**Carnitine and acylcarnitines in sedentary mouse heart (positive-mode reverse-phase LC-MS)**

Hearts from sedentary control mice, the comparison group in a study of swimming-induced physiological cardiac hypertrophy, were extracted with acetonitrile, methanol and water. Extracts were analysed by reverse-phase LC-MS in positive ion mode. The panel consists mostly of free carnitine and its acyl esters, which carry fatty acids into mitochondria for beta-oxidation, the heart's main energy source.

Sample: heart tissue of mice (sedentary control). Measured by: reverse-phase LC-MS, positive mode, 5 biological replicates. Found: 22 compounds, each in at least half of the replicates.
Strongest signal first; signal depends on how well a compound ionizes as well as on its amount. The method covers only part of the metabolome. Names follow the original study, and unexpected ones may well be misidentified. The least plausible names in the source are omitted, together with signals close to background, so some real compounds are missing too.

1. CAR 18:1
2. Carnitine
3. CAR 16:0
4. CAR 18:0
5. CAR 2:0
6. CAR 14:0
7. CAR 16:1
8. CAR 18:2
9. Leucine
10. CAR 14:1
11. CAR 16:0;OH
12. CAR 3:0
13. CAR 18:0;OH
14. CAR 12:1
15. CAR 20:4
16. Cer 18:1;O2/18:1
17. CAR 22:6
18. CAR 5:1
19. CAR 8:0
20. Isovalerylcarnitine
21. CAR 6:0
22. CAR 4:0

Long-chain acylcarnitines of C16 and C18 fatty acids dominate alongside free carnitine and acetylcarnitine, in keeping with the heart's heavy reliance on fatty acid oxidation. Free carnitine is poorly retained on reverse-phase columns and long-chain species ionize efficiently, so their relative order should not be read as relative concentration.